**Root exudate metabolites of the seagrass Zostera marina without added sulfur (positive-ion LC-MS)**

Eelgrass (Zostera marina) was grown with no added sulfur compound as the control condition in an experiment that compared sulfide, thiosulfate, sulfate and thiourea. The medium around the roots was frozen, freeze-dried and extracted. It was analysed by reverse-phase liquid chromatography–mass spectrometry in positive ion mode to catalogue the small molecules released from the root zone.

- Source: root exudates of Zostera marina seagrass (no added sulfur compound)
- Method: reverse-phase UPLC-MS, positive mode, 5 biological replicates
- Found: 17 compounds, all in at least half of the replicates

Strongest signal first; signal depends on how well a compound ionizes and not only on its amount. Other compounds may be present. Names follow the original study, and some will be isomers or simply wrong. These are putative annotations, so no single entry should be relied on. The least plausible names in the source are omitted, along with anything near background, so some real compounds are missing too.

1. LPE 16:1
2. LPC 16:0
3. Proline
4. LPE 16:0
5. LPE 18:1
6. Guanine
7. Isoleucine
8. Sucrose
9. Hypoxanthine
10. Indole-3-acetic acid
11. Caffeic acid
12. Arginine
13. Adenosine
14. Luteolin
15. Pantothenic acid
16. Gly-Pro
17. Ile-Ile

Lysophospholipids lead the list, with lysophosphatidylethanolamines and lysophosphatidylcholine 16:0 present. These are breakdown products of membrane lipids and may reflect turnover or damage of root or microbial cells. Alongside them are amino acids such as proline, isoleucine and arginine, purine bases like guanine and hypoxanthine, sucrose, and the auxin indole-3-acetic acid. Sugars, amino acids and phytohormones of this kind are classic components of root exudates.